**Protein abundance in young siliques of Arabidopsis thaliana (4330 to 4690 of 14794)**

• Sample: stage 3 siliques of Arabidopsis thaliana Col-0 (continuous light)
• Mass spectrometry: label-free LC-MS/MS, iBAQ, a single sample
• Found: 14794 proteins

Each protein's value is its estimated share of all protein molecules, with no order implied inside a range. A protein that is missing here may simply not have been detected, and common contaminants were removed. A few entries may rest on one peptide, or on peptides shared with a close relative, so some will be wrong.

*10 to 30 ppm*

| symbol | protein |
| --- | --- |
| 4CLL9 | 4-coumarate--CoA ligase-like 9 |
| AAE15 | Long-chain-fatty-acid--[acyl-carrier-protein] ligase AEE15, chloroplastic |
| AAE5 | Probable acyl-activating enzyme 5, peroxisomal |
| ACA10 | Calcium-transporting ATPase 10, plasma membrane-type |
| ACA11 | Putative calcium-transporting ATPase 11, plasma membrane-type |
| ACD11 | Accelerated cell death 11 |
| ACD22.3 | Alpha-crystallin domain-containing protein 22.3 |
| ACER | Alkaline ceramidase |
| ACX1.2 | Putative peroxisomal acyl-coenzyme A oxidase 1.2 |
| ADT2 | Arogenate dehydratase/prephenate dehydratase 2, chloroplastic |
| AE7 | Protein AE7 |
| AERO2 | Endoplasmic reticulum oxidoreductin-2 |
| AGD6 | Probable ADP-ribosylation factor GTPase-activating protein AGD6 |
| AGM1 | Arabinogalactan O-methyltransferase 1 |
| AGO2 | Protein argonaute 2 |
| AGT3 | Alanine--glyoxylate aminotransferase 2 homolog 2, mitochondrial |
| AIR9 | 187-kDa microtubule-associated protein AIR9 |
| ALG9 | Alpha-1,2-mannosyltransferase ALG9 |
| ALN | Allantoinase |
| AP17 | AP-2 complex subunit sigma |
| APRF1 | Protein ANTHESIS POMOTING FACTOR 1 |
| ARID3 | AT-rich interactive domain-containing protein 3 |
| ARO2 |  |
| At1g01630 | Putative polyphosphoinositide binding protein |
| At1g02335 | Germin-like protein subfamily 2 member 2 |
| At1g06650 | 1-aminocyclopropane-1-carboxylate oxidase homolog 3 |
| At1g07990 | Uncharacterized protein At1g07990 |
| At1g09160 | Probable protein phosphatase 2C 5 |
| At1g09290 | Uncharacterized protein At1g09290 |
| At1g09920 | TRAF-type domain-containing protein |
| At1g14820 | AT1G14820 protein |
| At1g15370 | Coatomer subunit zeta |
| At1g15470 | Serine-threonine kinase receptor-associated protein |
| At1g15730 | At1g15730/F7H2_7 |
| At1g18700 | DNAJ heat shock N-terminal domain-containing protein |
| At1g20880 | RNA-binding (RRM/RBD/RNP motifs) family protein |
| At1g21480 | Exostosin family protein |
| At1g22280 | Probable protein phosphatase 2C 9 |
| At1g23130 | At1g23130/T26J12_10 |
| At1g23750 | F5O8.30 protein |
| At1g33780 | Electron transporter, putative (DUF179) |
| At1g49750 | At1g49750 |
| At1g54445 | Defensin-like protein 90 |
| At1g57770 | FAD/NAD(P)-binding oxidoreductase family protein |
| At1g64710 | Alcohol dehydrogenase-like 4 |
| At1g65295 | Ubiquitin carboxyl-terminal hydrolase |
| At1g72020 | TonB-dependent heme receptor A |
| At1g75980 | Single hybrid motif superfamily protein |
| At1g79390 | (thale cress) hypothetical protein |
| At2g01410 | NHL domain-containing protein |
| At2g04570 | GDSL esterase/lipase At2g04570 |
| At2g17695 | UPF0548 protein At2g17695 |
| At2g19340 | Uncharacterized protein At2g19340 |
| At2g20560 | J domain-containing protein |
| At2g23940 | Transmembrane protein |
| At2g25800 | (thale cress) hypothetical protein |
| At2g27290 | At2g27290 |
| At2g30720 | Uncharacterized protein At2g30720 |
| At2g35790 | (thale cress) hypothetical protein |
| At2g39420 | Putative phospholipase |
| At2g39670 | Radical SAM superfamily protein |
| AT2G40316 |  |
| At2g43590 | Endochitinase At2g43590 |
| At2g43780 | At2g43780/F18O19.11 |
| At2g44525 | NADH dehydrogenase [ubiquinone] 1 alpha subcomplex assembly factor 3 |
| At2g44540 | Endoglucanase 12 |
| At2g44730 | Alcohol dehydrogenase transcription factor Myb/SANT-like family protein |
| At2g46230 | At2g46230/T3F17.12 |
| At2g47380 | Probable cytochrome c oxidase subunit 5C-1 |
| At3g01590 | glucose-6-phosphate 1-epimerase |
| At3g02300 | (thale cress) hypothetical protein |
| At3g03060 | AAA+ ATPase domain-containing protein |
| At3g03330 | AT3g03330/T21P5_25 |
| At3g03340 | Uncharacterized protein At3g03340 |
| At3g04470 | Uncharacterized protein At3g04470 |
| At3g04710 | (thale cress) hypothetical protein |
| At3g04930 | Probable transcription factor At3g04930 |
| AT3G06670 |  |
| At3g07140 | GPI transamidase component Gpi16 subunit family protein |
| At3g07470 | DUF538 family protein |
| At3g07568 | (thale cress) hypothetical protein |
| At3g10020 | Plant/protein |
| At3g10530 | BING4 C-terminal domain-containing protein |
| AT3G11450 |  |
| At3g13940 | DNA binding / DNA-directed RNA polymerase |
| At3g14220 | GDSL esterase/lipase At3g14220 |
| AT3G15690 |  |
| At3g17770 | At3g17770 |
| At3g19120 | AT3g19120/MVI11_3 |
| At3g21540 | Putative WD-repeat protein |
| At3g28220 | AT3g28220/T19D11_3 |
| At3g44150 | Expp1 protein |
| At3g46100 | Histidine--tRNA ligase, chloroplastic/mitochondrial |
| At3g47120 | Zinc finger CCCH domain-containing protein 42 |
| At3g48380 | Probable Ufm1-specific protease |
| At3g51250 | Senescence/dehydration-associated protein At3g51250 |
| AT3G51610 |  |
| At3g51950 | Zinc finger CCCH domain-containing protein 46 |
| At3g52170 | DNA binding protein |
| AT3G52660 |  |
| At3g55020 | Ypt/Rab-GAP domain of gyp1p superfamily protein |
| At3g55605 | At3g55605 |
| At3g56060 | Glucose-methanol-choline oxidoreductase N-terminal domain-containing protein |
| At3g58600 | Adaptin ear-binding coat-associated protein 1 NECAP-1 |
| At3g61200 | Thioesterase domain-containing protein |
| At3g61490 | Pectin lyase-like superfamily protein |
| AT3G61540 |  |
| At3g62140 | FAM192A/Fyv6 N-terminal domain-containing protein |
| At3g63260 | non-specific serine/threonine protein kinase |
| At4g01040 | Chitinase domain-containing protein 1 |
| At4g01130 | GDSL esterase/lipase At4g01130 |
| At4g01290 | Uncharacterized protein At4g01290 |
| AT4G02720 |  |
| At4g08280 | Glutaredoxin-like protein |
| At4g09520 | Uncharacterized protein AT4g09520 |
| At4g15520 | tRNA/rRNA methyltransferase SpoU type domain-containing protein |
| At4g16380 | Heavy metal transport/detoxification superfamily protein |
| At4g19880 | Uncharacterized protein At4g19880 |
| At4g20150 | Excitatory amino acid transporter |
| At4g20330 | Transcription initiation factor IIE subunit beta |
| AT4G20760 |  |
| At4g20930 | Probable 3-hydroxyisobutyrate dehydrogenase, mitochondrial |
| At4g21570 | Organic solute transporter ostalpha protein (DUF300) |
| At4g22690 | Putative cytochrome P450 protein |
| At4g23500 | Pectin lyase-like superfamily protein |
| At4g24730 | Manganese-dependent ADP-ribose/CDP-alcohol diphosphatase |
| At4g26860 | Pyridoxal phosphate homeostasis protein |
| At4g27720 | Molybdate-anion transporter |
| At4g28450 | DDB1- and CUL4-associated factor 13 |
| At4g28706 | PfkB-like carbohydrate kinase family protein |
| AT4G30720 |  |
| At4g31210 | DNA topoisomerase |
| At4g31230 | RING-type E3 ubiquitin transferase |
| At4g34920 | Phosphatidylinositol-specific phospholipase C X domain-containing protein |
| At5g03905 | Iron-sulfur assembly protein IscA-like 2, mitochondrial |
| At5g04060 | Probable methyltransferase PMT7 |
| At5g08420 | KRR1 small subunit processome component |
| At5g08650 | Translation factor GUF1 homolog, chloroplastic |
| At5g09270 | (thale cress) hypothetical protein |
| At5g09880 | Splicing factor-like protein |
| At5g10060 | Uncharacterized protein At5g10060 |
| At5g12940 | Leucine-rich repeat-containing N-terminal plant-type domain-containing protein |
| At5g14150 | DUF642 domain-containing protein |
| AT5G16550 |  |
| AT5G17900 |  |
| At5g18500 | Probable receptor-like protein kinase At5g18500 |
| At5g22200 | Late embryogenesis abundant (LEA) hydroxyproline-rich glycoprotein family |
| At5g22320 | Leucine-rich repeat (LRR) family protein |
| At5g25080 | Nuclear nucleic acid-binding protein C1D |
| At5g27990 | Pre-rRNA-processing protein TSR2 |
| At5g38640 | Translation initiation factor eIF2B subunit delta |
| AT5G39600 |  |
| AT5G40660 |  |
| AT5G42070 |  |
| At5g42720 | Beta-1,3-glucanase-like protein |
| At5g44730 | (thale cress) hypothetical protein |
| At5g48220 | indole-3-glycerol-phosphate synthase |
| At5g48440 | FAD-dependent oxidoreductase domain-containing protein 1 |
| At5g48680 | At5g48680 |
| At5g53180 | Polypyrimidine tract-binding protein homolog 2 |
| At5g55670 | (thale cress) hypothetical protein |
| At5g57040 | VOC domain-containing protein |
| At5g57950 | PDZ domain-containing protein |
| At5g59480 | Putative ripening-related protein-like |
| AT5G62360 |  |
| At5g64090 | Hyccin |
| At5g64250 | Uncharacterized protein |
| ATJ6 | Chaperone protein dnaJ 6 |
| ATS3B | Embryo-specific protein ATS3B |
| B3GALT12 | Probable beta-1,3-galactosyltransferase 12 |
| BAG1 | BAG family molecular chaperone regulator 8, chloroplastic |
| BAM1 | Beta-amylase 1, chloroplastic |
| BCDH BETA1 | 2-oxoisovalerate dehydrogenase subunit beta 1, mitochondrial |
| BRN1 | RNA-binding protein BRN1 |
| BXL1 | Beta-D-xylosidase 1 |
| CARK1 | Receptor-like cytoplasmic kinase 1 |
| CB5LP | Cytochrome B5-like protein |
| CBSDUF6 | DUF21 domain-containing protein At4g33700 |
| CID3 | Polyadenylate-binding protein-interacting protein 3 |
| CIP1 | COP1-interactive protein 1 |
| CIPK26 | CBL-interacting serine/threonine-protein kinase 26 |
| CK1 | Probable choline kinase 1 |
| CKA3 | Casein kinase II subunit alpha-3 |
| CML24 | Calcium-binding protein CML24 |
| CMT3 | DNA (cytosine-5)-methyltransferase CMT3 |
| COG1 | Conserved oligomeric Golgi complex subunit 1 |
| COG2 | Conserved oligomeric Golgi complex subunit 2 |
| COG8 | Conserved oligomeric Golgi complex subunit 8 |
| COQ3 | Ubiquinone biosynthesis O-methyltransferase, mitochondrial |
| COX19-2 |  |
| CSLG2 | Cellulose synthase-like protein G2 |
| CuAOzeta | Amine oxidase [copper-containing] zeta, peroxisomal |
| CUL4 | Cullin-4 |
| CYP21-3 | Peptidyl-prolyl cis-trans isomerase CYP21-3, mitochondrial |
| CYP28 | Peptidyl-prolyl cis-trans isomerase CYP28, chloroplastic |
| CYP71B28 | Cytochrome P450 71B28 |
| CYP84A1 | Cytochrome P450 84A1 |
| DGAT2 | Diacylglycerol O-acyltransferase 2 |
| DGK7 | Diacylglycerol kinase 7 |
| DHAPRD | Glycerol-3-phosphate dehydrogenase [NAD(+)] 1, chloroplastic |
| DRT101 | Phosphoacetylglucosamine mutase |
| EB1A | Microtubule-associated protein RP/EB family member 1A |
| ECT1 | YTH domain-containing protein ECT1 |
| ELC | Protein ELC |
| EMB2369 | Leucine--tRNA ligase, chloroplastic/mitochondrial |
| ENAP1 | Trihelix transcription factor ENAP1 |
| ENODL12 | Early nodulin-like protein 12 |
| ERF1-1 | Eukaryotic peptide chain release factor subunit 1-1 |
| EXA1 | Protein ESSENTIAL FOR POTEXVIRUS ACCUMULATION 1 |
| FAH1 | Dihydroceramide fatty acyl 2-hydroxylase FAH1 |
| FAHD1 | Oxaloacetate tautomerase FAHD1, mitochondrial |
| FHY | Bifunctional riboflavin kinase/FMN phosphatase |
| FKBP42 | Peptidyl-prolyl cis-trans isomerase FKBP42 |
| FLA13 | Fasciclin-like arabinogalactan protein 13 |
| FLA18 | Fasciclin-like arabinogalactan protein 18 |
| FTSH12 | ATP-dependent zinc metalloprotease FTSH 12, chloroplastic |
| G6PD2 | Glucose-6-phosphate 1-dehydrogenase 2, chloroplastic |
| GAT1 | Thioredoxin M3, chloroplastic |
| GGPPS9 | Geranylgeranyl pyrophosphate synthase 9, chloroplastic |
| GGT3 | Glutathione hydrolase 3 |
| GHR1 | LRR receptor-like serine/threonine-protein kinase GHR1 |
| GIP1L | GBF-interacting protein 1-like |
| GNL1 | ARF guanine-nucleotide exchange factor GNL1 |
| GPX5 | Probable glutathione peroxidase 5 |
| GRP23 | Pentatricopeptide repeat-containing protein At1g10270 |
| GSTU16 | Glutathione S-transferase U16 |
| HAG3 | Elongator complex protein 3 |
| HPD | 4-hydroxyphenylpyruvate dioxygenase |
| HPR3 | Glyoxylate/hydroxypyruvate reductase HPR3 |
| HST | Shikimate O-hydroxycinnamoyltransferase |
| INVE | Alkaline/neutral invertase E, chloroplastic |
| IPI:F1 |  |
| JMJ14 | Lysine-specific demethylase JMJ14 |
| KCS9 | 3-ketoacyl-CoA synthase 9 |
| KEA1 | K(+) efflux antiporter 1, chloroplastic |
| KING1 | SNF1-related protein kinase regulatory subunit gamma-1 |
| KMS1 | Vacuole membrane protein KMS1 |
| KOC1 | Protein KINASE OF THE OUTER CHLOROPLAST MEMBRANE 1 |
| KTI12 | Protein KTI12 homolog |
| KUA1 | Transcription factor KUA1 |
| LARP1A | La-related protein 1A |
| LARP6A | La-related protein 6A |
| LCR65 | Defensin-like protein 176 |
| LECRK41 | L-type lectin-domain containing receptor kinase IV.1 |
| LIP1 | Lipoyl synthase, mitochondrial |
| LPAT5 | Probable 1-acyl-sn-glycerol-3-phosphate acyltransferase 5 |
| LSH6 | Protein LIGHT-DEPENDENT SHORT HYPOCOTYLS 6 |
| LSM6B | Sm-like protein LSM36B |
| LST8-1 | Target of rapamycin complex subunit LST8-1 |
| LWD1 | WD repeat-containing protein LWD1 |
| MAG5 | Protein transport protein SEC16A homolog |
| MCTP6 | Multiple C2 domain and transmembrane region protein 6 |
| MIND1 | Septum site-determining protein minD homolog, chloroplastic |
| MKK1 | Mitogen-activated protein kinase kinase 1 |
| MLP43 | MLP-like protein 43 |
| MOS2 | Protein MOS2 |
| MPK8 | Mitogen-activated protein kinase 8 |
| MPP10 | M phase phosphoprotein 10 |
| MSL1 | Mechanosensitive ion channel protein 1, mitochondrial |
| MSRA1 | Peptide methionine sulfoxide reductase A1 |
| MSRA5 | Peptide methionine sulfoxide reductase A5 |
| NAGLU | Alpha-N-acetylglucosaminidase |
| NDB1 | External alternative NAD(P)H-ubiquinone oxidoreductase B1, mitochondrial |
| ndhK | NAD(P)H-quinone oxidoreductase subunit K, chloroplastic |
| ndhO | NAD(P)H-quinone oxidoreductase subunit O, chloroplastic |
| NEDD1 | Protein NEDD1 |
| NHD1 | Sodium/proton antiporter 1 |
| NMT2 | Phosphoethanolamine N-methyltransferase 2 |
| NPF2.10 | Protein NRT1/ PTR FAMILY 2.10 |
| NQR | NADPH:quinone oxidoreductase |
| NRPA1 | DNA-directed RNA polymerase I subunit 1 |
| NRPB7 | DNA-directed RNA polymerase II subunit 7 |
| NSRA | Nuclear speckle RNA-binding protein A |
| NUDT14 | Nudix hydrolase 14, chloroplastic |
| NUP205 | Nuclear pore complex protein NUP205 |
| OBGL | GTP-binding protein OBGC, chloroplastic |
| OFUT1 | O-fucosyltransferase 1 |
| OSCA1 | Hyperosmolality-gated Ca2+ permeable channel 1.1 |
| OSCA1.2 | Hyperosmolality-gated Ca2+ permeable channel 1.2 |
| OXA1L | Mitochondrial inner membrane protein OXA1-like |
| PAE5 | Pectin acetylesterase 5 |
| PAGR | Protein PECTIC ARABINOGALACTAN SYNTHESIS-RELATED |
| PAP12 | Fe(3+)-Zn(2+) purple acid phosphatase 12 |
| PDPK1 | 3-phosphoinositide-dependent protein kinase 1 |
| PDV2 | Plastid division protein PDV2 |
| PER68 | Peroxidase 68 |
| PES1 | Phytyl ester synthase 1, chloroplastic |
| PFD5 | Prefoldin subunit 5 |
| PGA3 | Exopolygalacturonase clone GBGE184 |
| PLDALPHA2 | Phospholipase D alpha 2 |
| PLGG1 | Plastidal glycolate/glycerate translocator 1, chloroplastic |
| PMAT1 | Phenolic glucoside malonyltransferase 1 |
| PME64 | Probable pectinesterase/pectinesterase inhibitor 64 |
| PMEI3 | Pectinesterase inhibitor 3 |
| PRE6 | Transcription factor PRE6 |
| PRP40A | Pre-mRNA-processing protein 40A |
| PRS1 | Ribose-phosphate pyrophosphokinase 1, chloroplastic |
| PRXIIC | Peroxiredoxin-2C |
| PTST | Protein PTST homolog 3, chloroplastic |
| PUMP5 | Mitochondrial uncoupling protein 5 |
| PVA41 | Vesicle-associated protein 4-1 |
| QPT | Nicotinate-nucleotide pyrophosphorylase [carboxylating], chloroplastic |
| RABA5A | Ras-related protein RABA5a |
| RABD2A | Ras-related protein RABD2a |
| RBSK | Ribokinase |
| RFC1 | Replication factor C subunit 1 |
| RFS6 | Probable galactinol--sucrose galactosyltransferase 6 |
| RH24 | DEAD-box ATP-dependent RNA helicase 24 |
| RH26 | DEAD-box ATP-dependent RNA helicase 26 |
| RH37 | DEAD-box ATP-dependent RNA helicase 37 |
| RIBA2 | Monofunctional riboflavin biosynthesis protein RIBA 2, chloroplastic |
| RNR1 | Ribonucleoside-diphosphate reductase large subunit |
| RPA1A | Replication protein A 70 kDa DNA-binding subunit A |
| RPI1 | Probable ribose-5-phosphate isomerase 1 |
| RPT4B | 26S proteasome regulatory subunit S10B homolog B |
| RRP41 | Exosome complex component RRP41 homolog |
| RRP45B | Exosome complex component RRP45B |
| RRP46 | Exosome complex exonuclease RRP46 homolog |
| RS2Z32 | Serine/arginine-rich splicing factor RS2Z32 |
| RZ1B | Glycine-rich RNA-binding protein RZ1B |
| SARD4 | Protein SAR DEFICIENT 4 |
| SBT2.5 | Subtilisin-like protease SBT2.5 |
| SCC3 | Sister-chromatid cohesion protein 3 |
| SCL33 | Serine/arginine-rich SC35-like splicing factor SCL33 |
| SGS3 | Protein SUPPRESSOR OF GENE SILENCING 3 |
| SIA1 | Sialyltransferase-like protein 1 |
| SIA2 | Sialyltransferase-like protein 2 |
| SMP2 | Pre-mRNA-splicing factor SLU7-B |
| SMU2 | Suppressor of mec-8 and unc-52 protein homolog 2 |
| SPPA | Serine protease SPPA, chloroplastic |
| SSL4 | Protein STRICTOSIDINE SYNTHASE-LIKE 4 |
| SSL5 | Protein STRICTOSIDINE SYNTHASE-LIKE 5 |
| SWAP1 | SUPPRESSOR-OF-WHITE-APRICOT/SURP RNA-binding domain containing protein 1 |
| SYD | Chromatin structure-remodeling complex protein SYD |
| SYP61 | Syntaxin-61 |
| TAAC | Thylakoid ADP,ATP carrier protein, chloroplastic |
| TCP7 | Transcription factor TCP7 |
| TCP8 | Transcription factor TCP8 |
| TFCE | Tubulin-folding cofactor E |
| THO3 | THO complex subunit 3 |
| TOL3 | TOM1-like protein 3 |
| TON1A | Protein TONNEAU 1a |
| TON2 | Probable serine/threonine-protein phosphatase 2A regulatory subunit B'' subunit TON2 |
| TOP1A | DNA topoisomerase 1 alpha |
| TPS5 | Alpha,alpha-trehalose-phosphate synthase [UDP-forming] 5 |
| TRO | Protein TRAUCO |
| TRS130 | Trafficking protein particle complex II-specific subunit 130 homolog |
| UBP5 | Ubiquitin carboxyl-terminal hydrolase 5 |
| UGT71C4 | Flavonol 3-O-glucosyltransferase UGT71C4 |
| URGT1 | UDP-rhamnose/UDP-galactose transporter 1 |
| URT1 | UTP:RNA uridylyltransferase 1 |
| VIP1 | Transcription factor VIP1 |
| VIP2 | Inositol hexakisphosphate and diphosphoinositol-pentakisphosphate kinase VIP2 |
| VIP6 | Protein CTR9 homolog |
| VPS51 | Vacuolar protein sorting-associated protein 51 homolog |
| VPS52 | Vacuolar protein sorting-associated protein 52 A |
| VPS60-1 | Vacuolar protein sorting-associated protein 60.1 |
| VTI11 | Vesicle transport v-SNARE 11 |
| WPP1 | WPP domain-containing protein 1 |
| WRKY1 | WRKY transcription factor 1 |
| YBEY | Endoribonuclease YBEY, chloroplastic |